2-Methylthio-cis-zeatin riboside

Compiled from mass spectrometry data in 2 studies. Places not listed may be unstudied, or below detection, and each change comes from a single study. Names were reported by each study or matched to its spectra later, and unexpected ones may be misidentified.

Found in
leaf (Polygonatum kingianum) | 1 study
leaf (Zea mays) | 1 study

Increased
PEG-6000 osmotic stress (48 h) vs before treatment, in leaves of Zea mays B73 seedlings: 2.3-fold (n=3)
PEG-6000 osmotic stress (96 h) vs before treatment, in leaves of Zea mays B73 seedlings: 2.7-fold (n=3)

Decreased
cold-acclimated vs non-acclimated, both frozen at -6 °C for 3 h, in leaves of one-year-old Polygonatum kingianum seedlings: 6.5-fold (n=3)